Shoot metabolite changes in Lotus filicaulis after stepwise salt exposure

Lotus filicaulis is a wild diploid species closely related to the model legume Lotus japonicus. Soil-grown plants were irrigated with nutrient solution containing NaCl at 50, then 100, then 150 mM, raised every 4 days from day 8, and compared with unsalted controls. Whole shoots were harvested after 32 days, and their polar metabolites were measured by gas chromatography coupled to time-of-flight mass spectrometry.

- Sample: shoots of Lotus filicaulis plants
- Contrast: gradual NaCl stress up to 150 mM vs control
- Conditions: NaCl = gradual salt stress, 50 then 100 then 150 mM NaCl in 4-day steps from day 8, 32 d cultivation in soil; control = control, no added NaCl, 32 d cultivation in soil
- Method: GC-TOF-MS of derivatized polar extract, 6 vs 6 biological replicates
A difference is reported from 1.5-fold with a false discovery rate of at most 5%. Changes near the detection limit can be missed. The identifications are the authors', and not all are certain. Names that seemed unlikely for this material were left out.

Of 43 compounds compared, 8 were higher and 11 lower in “NaCl” than in “control”.

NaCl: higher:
Proline: 30×, 6/6 agree; Trehalose: 7.9×, 6/6 agree; Raffinose: 6.1×, 5/5 agree; Methyl glucoside: 4.7×, 6/6 agree; Dehydroascorbic acid: 3.9×, 6/6 agree; Galactinol: 1.8×, 6/6 agree; Sucrose: 1.7×, 6/6 agree; Glucose: 1.5×, 6/6 agree.

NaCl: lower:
Citric acid: 6.4×, 6/6 agree; Erythronic acid: 3.8×, 6/6 agree; cis-Aconitic acid: 3.4×, 6/6 agree; Threonic acid: 3.3×, 6/6 agree; Fumaric acid: 2.2×, 6/6 agree; 3-Hydroxy-3-methylglutaric acid: 2.2×, 6/6 agree; beta-Alanine: 2.1×, 6/6 agree; Citramalic acid: 2×, 6/6 agree; 2-Isopropylmalic acid: 1.7×, 6/6 agree; Pinitol: 1.7×, 6/6 agree; Phosphate: 1.7×, 6/6 agree.

The compatible solute proline rises about thirtyfold, and the sugars trehalose and raffinose also accumulate. Organic acids of the TCA cycle (citric, cis-aconitic and fumaric acid) decline.